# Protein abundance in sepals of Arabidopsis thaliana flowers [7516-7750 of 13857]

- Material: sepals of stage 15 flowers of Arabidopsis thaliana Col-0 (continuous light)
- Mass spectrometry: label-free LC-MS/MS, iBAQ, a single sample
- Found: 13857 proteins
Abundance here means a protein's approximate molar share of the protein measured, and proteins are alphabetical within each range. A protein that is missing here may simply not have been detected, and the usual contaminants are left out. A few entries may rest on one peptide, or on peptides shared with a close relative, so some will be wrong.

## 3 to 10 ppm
Gene name,Accession,Protein
A70,F4K956,Pathogen-associated molecular patterns-induced protein A70
AAA1,Q9SEX2,Katanin p60 ATPase-containing subunit A1
AAP19-2,O23685,AP-1 complex subunit sigma-2
ABCB4,O80725,ABC transporter B family member 4
AEE9,Q9LPK6,Probable acyl-activating enzyme 9
AGD15,Q0WQQ1,Probable ADP-ribosylation factor GTPase-activating protein AGD15
AHL21,O82166,AT-hook motif nuclear-localized protein 21
AO1,O23349,Primary amine oxidase 1
APRR1,Q9LKL2,Two-component response regulator-like APRR1
APUM4,Q9SS47,Pumilio homolog 4
ARP,P45951,"DNA-(apurinic or apyrimidinic site) endonuclease, chloroplastic"
ARR1,Q940D0,Two-component response regulator ARR1
ARS1,Q9M8S7,Protein ABA AND ROS SENSITIVE 1
ASK9,Q39012,Shaggy-related protein kinase iota
At1g02270,O81916,Uncharacterized calcium-binding protein At1g02270
At1g02370,Q9FZ24,"Pentatricopeptide repeat-containing protein At1g02370, mitochondrial"
At1g05730,AT1G05730,FAM136A-like protein (DUF842)
At1g09794,AT1G09794,Cx9C motif-containing protein 4
At1g09800,AT1G09800,tRNA pseudouridine synthase
At1g10140,AT1G10140,At1g10140
At1g11390,AT1G11390,Protein kinase superfamily protein
At1g11940,AT1G11940,"Core-2/I-branching beta-1,6-N-acetylglucosaminyltransferase family protein"
At1g13360,AT1G13360,Uncharacterized protein
At1g13780,Q56XS8,F-box/FBD/LRR-repeat protein At1g13780
At1g14300,AT1G14300,Protein HGH1 homolog
At1g14890,AT1G14890,Plant invertase/pectin methylesterase inhibitor superfamily protein
At1g22660,AT1G22660,Polynucleotide adenylyltransferase family protein
At1g23170,AT1G23170,Uncharacterized protein
At1g23950,Q9LR97,UPF0725 protein At1g23950
At1g26170,AT1G26170,ARM repeat superfamily protein
At1g26740,AT1G26740,Large ribosomal subunit protein bL32m
At1g27595,AT1G27595,Symplekin
At1g32928,AT1G32928,Avr9/Cf-9 rapidly elicited protein
At1g60590,AT1G60590,Pectin lyase-like superfamily protein
At1g61670,AT1G61670,Lung seven transmembrane receptor family protein
At1g63310,AT1G63310,Uncharacterized protein At1g63310
At1g65010,F4I8B9,"Putative WEB family protein At1g65010, chloroplastic"
At1g75620,AT1G75620,Aldehyde oxidase GLOX
At2g24690,Q8S8E8,B3 domain-containing protein REM-like 1
At2g27830,AT2G27830,Expressed protein
At2g29310,Q9ZW14,Tropinone reductase homolog At2g29310
At2g29900,Q9SIK7,Presenilin-like protein At2g29900
At2g30700,AT2G30700,GPI-anchored protein
At2g30930,AT2G30930,Expressed protein
At2g31340,AT2G31340,Emb1381
At2g36480,AT2G36480,Uncharacterized protein At2g36480
At2g37470,Q9ZUS0,Histone H2B.4
At2g40280,Q9SIZ3,Probable methyltransferase PMT23
At2g41250,AT2G41250,Haloacid dehalogenase-like hydrolase (HAD) superfamily protein
At3g03305,Q0WVZ1,Putative metallophosphoesterase At3g03305
At3g03320,AT3G03320,ASCH domain-containing protein
At3g03776,AT3G03776,Hydroxyproline-rich glycoprotein family protein
At3g05150,Q0WQ63,Sugar transporter ERD6-like 8
At3g06170,AT3G06170,At3g06170
AT3G11810,AT3G11810,
At3g14220,Q9LJP2,GDSL esterase/lipase At3g14220
At3g19553,Q9LH39,Probable polyamine transporter At3g19553
At3g21610,AT3G21610,Acid phosphatase/vanadium-dependent haloperoxidase-related protein
At3g26360,AT3G26360,Ribosomal protein S21 family protein
At3g51090,AT3G51090,Coiled-coil 90B-like protein (DUF1640)
At3g63390,AT3G63390,Uncharacterized protein At3g63390
At4g00893,Q1G391,F-box protein At4g00893
At4g05220,AT4G05220,(thale cress) hypothetical protein
At4g08300,Q501F8,WAT1-related protein At4g08300
At4g10955,Q680C0,GDSL esterase/lipase At4g10955
At4g11270,AT4G11270,Uncharacterized protein At4g11270
At4g12770,Q0WQ57,Auxilin-related protein 2
At4g13266,AT4G13266,PGG domain-containing protein
AT4G13680,AT4G13680,
AT4G14020,AT4G14020,
AT4G15820,AT4G15820,
At4g16770,AT4G16770,AT4G16770 protein
At4g18593,Q570P7,Probable inactive dual specificity protein phosphatase-like At4g18593
At4g20790,AT4G20790,Protein kinase domain-containing protein
At4g22990,Q93ZQ5,SPX domain-containing membrane protein At4g22990
At4g27850,AT4G27850,Glycine-rich protein family
At4g30100,AT4G30100,P-loop containing nucleoside triphosphate hydrolases superfamily protein
At4g31540,AT4G31540,Exocyst subunit Exo70 family protein
At4g32050,AT4G32050,Neurochondrin family protein
At4g38670,AT4G38670,Thaumatin-like protein
At5g08440,AT5G08440,Transmembrane protein
At5g09450,Q94B59,"Pentatricopeptide repeat-containing protein At5g09450, mitochondrial"
At5g09995,AT5G09995,Transmembrane protein
AT5G10200,AT5G10200,
At5g11960,Q8RWH8,Probable magnesium transporter NIPA9
At5g12260,AT5G12260,Uncharacterized protein
At5g15690,AT5G15690,Zinc ion binding protein
At5g15750,AT5G15750,U3 small nucleolar ribonucleoprotein protein IMP3
At5g19950,AT5G19950,Tudor domain protein (DUF1767)
At5g20220,AT5G20220,Zinc knuckle (CCHC-type) family protein
At5g27730,AT5G27730,Heparan-alpha-glucosaminide N-acetyltransferase catalytic domain-containing protein
At5g37070,AT5G37070,(thale cress) hypothetical protein
AT5G40660,AT5G40660,
At5g45920,Q6NMR9,GDSL esterase/lipase At5g45920
AT5G46940,AT5G46940,
At5g49210,AT5G49210,AT5g49210/K21P3_8
At5g49400,AT5G49400,(thale cress) hypothetical protein
At5g49530,AT5G49530,SIN-like family protein
At5g53770,AT5G53770,polynucleotide adenylyltransferase
At5g53800,AT5G53800,Uncharacterized protein
At5g55125,AT5G55125,Ribosomal protein L31
At5g57370,AT5G57370,U4/U6.U5 small nuclear ribonucleoprotein 27kDa protein domain-containing protein
At5g59460,AT5G59460,Scarecrow-like transcription factor 11 (SCL11)
At5g63410,AT5G63410,Protein kinase domain-containing protein
At5g64830,AT5G64830,Programmed cell death protein 2 C-terminal domain-containing protein
At5g67050,AT5G67050,Alpha/beta-Hydrolases superfamily protein
ATG4A,Q8S929,Cysteine protease ATG4a
ATJ10,Q8GYX8,Chaperone protein dnaJ 10
AUXI1,Q9SU08,Auxilin-related protein 1
BAG3,Q9LYP4,BAG family molecular chaperone regulator 3
BIG1,F4JSZ5,Brefeldin A-inhibited guanine nucleotide-exchange protein 1
BPM4,Q9SRV1,BTB/POZ and MATH domain-containing protein 4
BRI1,O22476,Protein BRASSINOSTEROID INSENSITIVE 1
BSL3,Q9SHS7,Serine/threonine-protein phosphatase BSL3
BZIP18,O22873,bZIP transcription factor 18
BZIP30,Q9SIG8,bZIP transcription factor 30
CAF1-10,Q9LEU4,Probable CCR4-associated factor 1 homolog 10
CAF1-7,Q9SKZ2,Probable CCR4-associated factor 1 homolog 7
CEL2,Q9SRX3,Endoglucanase 1
CESA6,Q94JQ6,Cellulose synthase A catalytic subunit 6 [UDP-forming]
CHX15,Q9SIT5,Cation/H(+) antiporter 15
CKS1,O23249,Cyclin-dependent kinases regulatory subunit 1
COBL8,Q9LIB6,COBRA-like protein 8
COR413IM2,F4I1G5,"Cold-regulated 413 inner membrane protein 2, chloroplastic"
CSLA2,Q9FNI7,Glucomannan 4-beta-mannosyltransferase 2
CUL2,Q9SRZ0,Cullin-2
DPBF3,Q9LES3,ABSCISIC ACID-INSENSITIVE 5-like protein 2
DTX19,Q9LUH2,Protein DETOXIFICATION 19
DTX46,Q8W4G3,"Protein DETOXIFICATION 46, chloroplastic"
EB1A,Q7XJ60,Microtubule-associated protein RP/EB family member 1A
EML1,Q9C7C4,Protein EMSY-LIKE 1
ESP4,AT5G01400,
EX2,Q94AT5,"Protein EXECUTER 2, chloroplastic"
EXO84C,Q9SY60,Exocyst complex component EXO84C
FAB1A,Q0WUR5,1-phosphatidylinositol-3-phosphate 5-kinase FAB1A
FEN1,O65251,Flap endonuclease 1
FHY3,Q9LIE5,Protein FAR-RED ELONGATED HYPOCOTYL 3
FIGL1,F4JEX5,ATPase family AAA domain-containing protein FIGL1
FTB,Q38920,Protein farnesyltransferase subunit beta
GID1A,Q9MAA7,Gibberellin receptor GID1A
GONST3,Q9S845,GDP-mannose transporter GONST3
GTS1,Q944S2,WD repeat-containing protein GTS1
HAG1,Q9AR19,Histone acetyltransferase GCN5
HAKAI,Q9LFC0,E3 ubiquitin-protein ligase HAKAI homolog
HIC,Q9ZUZ0,3-ketoacyl-CoA synthase 13
HMGA,Q43386,HMG-Y-related protein A
HOP3,Q9STH1,Hsp70-Hsp90 organizing protein 3
ICR3,Q9LSS5,Interactor of constitutive active ROPs 3
IMK2,Q9SCT4,Probably inactive leucine-rich repeat receptor-like protein kinase IMK2
IMPA9,F4KF65,Importin subunit alpha-9
IQD31,Q8L4D8,Protein IQ-DOMAIN 31
JGB,O48716,Protein JINGUBANG
JMJ25,Q9SSE9,Lysine-specific demethylase JMJ25
KIN14M,P46864,Kinesin-like protein KIN-14M
KLCR2,Q9LII8,Protein KINESIN LIGHT CHAIN-RELATED 2
LARP1A,Q940X9,La-related protein 1A
LCR4,P82719,Putative defensin-like protein 148
LOX4,Q9FNX8,"Lipoxygenase 4, chloroplastic"
LRK10L-2.5,F4HQ20,LEAF RUST 10 DISEASE-RESISTANCE LOCUS RECEPTOR-LIKE PROTEIN KINASE-like 2.5
LSM1A,Q945P8,Sm-like protein LSM1A
MED23,F4I4P3,Mediator of RNA polymerase II transcription subunit 23
MES17,Q9SG92,Methylesterase 17
MICU,Q9SZ45,"Calcium uptake protein, mitochondrial"
MPK2,Q39022,Mitogen-activated protein kinase 2
MRS2-2,Q9FLG2,Magnesium transporter MRS2-2
MSL6,Q9SYM1,Mechanosensitive ion channel protein 6
MTB,Q94AI4,N6-adenosine-methyltransferase non-catalytic subunit MTB
MTPC3,Q9M2P2,Putative metal tolerance protein C3
NAT5,Q8RWE9,Nucleobase-ascorbate transporter 5
NEDD1,B3H5K9,Protein NEDD1
NHX6,Q8RWU6,Sodium/hydrogen exchanger 6
NPC3,Q9SRQ6,Non-specific phospholipase C3
NRAMP4,Q9FN18,Metal transporter Nramp4
NUP35,O04326,Nuclear pore complex protein NUP35
OM64,F4KCL7,"Outer envelope protein 64, mitochondrial"
OSCA1.3,B5TYT3,Hyperosmolality-gated Ca2+ permeable channel 1.3
P23-2,Q6ID70,Co-chaperone protein p23-2
PCMP-A2,Q0WNP3,"Pentatricopeptide repeat-containing protein At4g18520, chloroplastic"
PCMP-E1,Q9FGR2,Pentatricopeptide repeat-containing protein At5g59600
PDP1,F4K4D6,PWWP domain-containing protein 1
PDS5E,Q9S9P0,Sister chromatid cohesion protein PDS5 homolog E
PERK4,Q9ZNQ8,Proline-rich receptor-like protein kinase PERK4
POT11,O64769,Potassium transporter 11
PP2C63,O81760,Probable protein phosphatase 2C 63
PUB14,Q8VZ40,U-box domain-containing protein 14
PYL8,Q9FGM1,Abscisic acid receptor PYL8
RABA2D,Q9FIF9,Ras-related protein RABA2d
RABE1E,Q9SF91,Ras-related protein RABE1e
RBL15,Q8LB17,Rhomboid-like protein 15
RBR1,Q9LKZ3,Retinoblastoma-related protein 1
RH22,Q944S1,DEAD-box ATP-dependent RNA helicase 22
RKF3,P93050,Probable LRR receptor-like serine/threonine-protein kinase RKF3
ROPGAP7,Q8RWQ4,Rho GTPase-activating protein 7
RPL10B,Q08770,Large ribosomal subunit protein uL16y
RRP41,Q9SP08,Exosome complex component RRP41 homolog
RS40,P92965,Serine/arginine-rich splicing factor RS40
RUG3,Q9FJG9,"RCC1 domain-containing protein RUG3, mitochondrial"
SCL14,Q9XE58,Scarecrow-like protein 14
SDH2-3,Q9FJP9,"Succinate dehydrogenase [ubiquinone] iron-sulfur subunit 3, mitochondrial"
SEC5B,F4HWE6,Exocyst complex component SEC5B
SIP2-1,Q9M1K3,Probable aquaporin SIP2-1
SKIP22,Q9ZUB8,F-box protein SKIP22
SPL2,Q9SYH3,E3 ubiquitin-protein ligase SPL2
SRK2I,Q39193,Serine/threonine-protein kinase SRK2I
SSL1,F4IJZ6,Protein STRICTOSIDINE SYNTHASE-LIKE 1
SUGTL3,Q4F7G0,Sugar transporter ERD6-like 2
SUVH9,Q9T0G7,Histone-lysine N-methyltransferase family member SUVH9
SWAP1,O49570,SUPPRESSOR-OF-WHITE-APRICOT/SURP RNA-binding domain containing protein 1
SWEETIE,F4HRS2,Protein SWEETIE
TAF12B,Q940A7,Transcription initiation factor TFIID subunit 12b
TAF15,Q9AST1,Transcription initiation factor TFIID subunit 15
TAF4B,F4K4L7,Transcription initiation factor TFIID subunit 4b
TBL18,Q8VYS5,Protein trichome birefringence-like 18
TGA2,P43273,Transcription factor TGA2
THY-2,Q05763,Bifunctional dihydrofolate reductase-thymidylate synthase 2
TIM22-4,A1XJK0,Mitochondrial import inner membrane translocase subunit TIM22-4
TMN10,Q8RWW1,Transmembrane 9 superfamily member 10
TOC120,Q9LUS2,"Translocase of chloroplast 120, chloroplastic"
TOPP4,P48484,Serine/threonine-protein phosphatase PP1 isozyme 4
TPPJ,Q5HZ05,Probable trehalose-phosphate phosphatase J
TPS5,O23617,"Alpha,alpha-trehalose-phosphate synthase [UDP-forming] 5"
TRB1,Q8VWK4,Telomere repeat-binding factor 1
TRO,Q9C8J7,Protein TRAUCO
TSC10A,Q0WRJ2,3-dehydrosphinganine reductase TSC10A
TULP9,Q9SQU1,Tubby-like F-box protein 9
UGT72B2,Q8W4C2,UDP-glycosyltransferase 72B2
UPL4,Q9LYZ7,E3 ubiquitin-protein ligase UPL4
UPL6,Q8RWB8,E3 ubiquitin-protein ligase UPL6
VPS2.3,Q941D5,Vacuolar protein sorting-associated protein 2 homolog 3
WDR12,Q9LF27,Ribosome biogenesis protein WDR12 homolog
WNK6,Q8S8Y8,Probable serine/threonine-protein kinase WNK6
XTH20,Q9FI31,Xyloglucan endotransglucosylase/hydrolase protein 20
ZFN2,O48772,Zinc finger CCCH domain-containing protein 26
ZFWD1,Q9FNZ2,Zinc finger CCCH domain-containing protein 48
ZOP1,Q7XA66,Zinc finger protein ZOP1